# Plasma metabolites in patients with benign liver lesions compared with healthy donors (positive-ion HILIC)

Blood plasma from patients with benign liver lesions and from healthy donors was profiled by untargeted hydrophilic-interaction LC-MS in positive-ion mode. The samples come from a study of plasma markers for hepatocellular carcinoma that also included benign liver disease and healthy controls. Bile acids are made and conjugated in the liver, and acylcarnitines carry fatty acids into mitochondria for oxidation.

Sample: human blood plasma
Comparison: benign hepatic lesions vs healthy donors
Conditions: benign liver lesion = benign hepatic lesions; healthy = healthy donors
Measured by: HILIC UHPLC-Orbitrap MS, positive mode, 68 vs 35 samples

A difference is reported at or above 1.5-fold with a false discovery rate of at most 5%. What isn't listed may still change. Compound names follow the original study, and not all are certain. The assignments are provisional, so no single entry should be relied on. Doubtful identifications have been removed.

Of 82 compounds tested, 5 were higher and 6 lower in “benign liver lesion” than in “healthy”.

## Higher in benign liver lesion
Cholic acid — 3.9-fold
2-Piperidone — 3-fold
Glycocholic acid — 3-fold
Phenylacetylglutamine — 2.2-fold
Glycodeoxycholic acid — 2.1-fold

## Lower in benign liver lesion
CAR 10:0 — 3-fold
CAR 8:0 — 2.8-fold
CAR 12:0 — 2.5-fold
CAR 14:1 — 2.2-fold
Biliverdin — 1.8-fold
CAR 6:0 — 1.7-fold

Primary and glycine-conjugated bile acids (cholic, glycocholic and glycodeoxycholic acid) are higher in patients, which fits impaired hepatic bile acid clearance. Medium- and long-chain acylcarnitines (C6 to C14) and biliverdin are lower. Acylcarnitine levels are sensitive to fasting and nutritional state, which may not have been matched between patients and donors.